Amino acids and biogenic amines in bone marrow plasma versus peripheral blood plasma of Plasmodium knowlesi-infected macaques

The same macaques, mostly long-tailed macaques (Macaca fascicularis), gave both venous blood and iliac crest bone marrow aspirates at matched time points and at necropsy. Sampling spanned a course of infection with Plasmodium knowlesi, a monkey malaria parasite. Plasma was separated from each, and amino acids and biogenic amines were quantified by targeted liquid chromatography tandem mass spectrometry.

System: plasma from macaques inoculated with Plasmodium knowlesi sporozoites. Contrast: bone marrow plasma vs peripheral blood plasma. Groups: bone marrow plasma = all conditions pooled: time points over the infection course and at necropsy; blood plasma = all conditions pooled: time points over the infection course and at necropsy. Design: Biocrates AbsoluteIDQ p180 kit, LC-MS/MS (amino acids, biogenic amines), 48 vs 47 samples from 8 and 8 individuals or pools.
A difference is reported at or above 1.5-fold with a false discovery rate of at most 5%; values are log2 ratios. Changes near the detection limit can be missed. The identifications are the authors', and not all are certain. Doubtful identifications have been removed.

Of 38 compounds compared, 3 were higher and none lower in “bone marrow plasma” than in “blood plasma”.

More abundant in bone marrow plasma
Metabolite,Log2 fold change
Spermidine,+2.9
Spermine,+2.5
Aspartic acid,+2.1

Marrow plasma is richer in the polyamines spermidine and spermine and in aspartic acid. These are mainly intracellular metabolites, abundant in proliferating cells such as those of the marrow. Some of the difference may come from cells damaged during aspiration, and not only from the marrow's extracellular fluid. The 48 marrow and 47 blood samples are repeated samplings of 8 animals.